== Hydrophobic serum metabolites in endurance athletes, sprinters, natural bodybuilders and untrained men, at rest and after maximal exercise ==

Male endurance athletes, sprinters, natural bodybuilders and untrained controls completed a graded cycling test to exhaustion after an overnight fast and a standardized diet. Venous serum was drawn 10 minutes before and 5 minutes after the test. Metabolites were measured by untargeted reverse-phase UPLC-MS/MS in positive ion mode, with a method tuned for hydrophobic compounds.

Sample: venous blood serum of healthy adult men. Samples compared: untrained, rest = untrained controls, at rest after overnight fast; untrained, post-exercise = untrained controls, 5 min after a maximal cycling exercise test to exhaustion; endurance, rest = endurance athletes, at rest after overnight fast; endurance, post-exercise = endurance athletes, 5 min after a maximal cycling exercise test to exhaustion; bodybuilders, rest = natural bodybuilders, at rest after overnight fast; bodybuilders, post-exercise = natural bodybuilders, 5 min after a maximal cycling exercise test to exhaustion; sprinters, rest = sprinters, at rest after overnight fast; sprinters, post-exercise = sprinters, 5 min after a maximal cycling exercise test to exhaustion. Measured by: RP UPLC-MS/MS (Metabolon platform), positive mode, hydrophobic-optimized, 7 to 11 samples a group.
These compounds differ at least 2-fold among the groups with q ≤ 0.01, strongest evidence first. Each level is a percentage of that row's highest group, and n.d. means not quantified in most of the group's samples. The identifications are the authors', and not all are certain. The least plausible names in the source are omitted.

metabolite	untrained, rest	untrained, post-exercise	endurance, rest	endurance, post-exercise	bodybuilders, rest	bodybuilders, post-exercise	sprinters, rest	sprinters, post-exercise
Palmitoylcholine	60	5	100	10	86	6	65	3
Linoleoylcholine (tentative)	55	4	100	9	73	5	71	3
Arachidonoylcholine	88	7	89	11	100	9	88	4
LPE P-18:1 (tentative)	80	49	95	71	100	68	85	59
PC 18:2_18:3 (tentative)	29	31	100	95	62	66	68	65
PE 16:0_22:6 (tentative)	52	46	100	89	73	70	38	37
beta-Sitosterol	42	48	100	97	54	54	62	68
LPC 18:3 (tentative)	53	41	100	80	63	47	91	82
CAR 11:1	85	95	74	69	48	59	73	100

Palmitoyl-, linoleoyl- and arachidonoylcholine fall steeply after exercise in all four groups, so the acylcholines respond to the acute test rather than to training type. Endurance athletes at rest show the highest levels of several polyunsaturated phospholipids and of the plant sterol beta-sitosterol. Beta-sitosterol comes from the diet, so its differences between groups may reflect eating habits as well as training.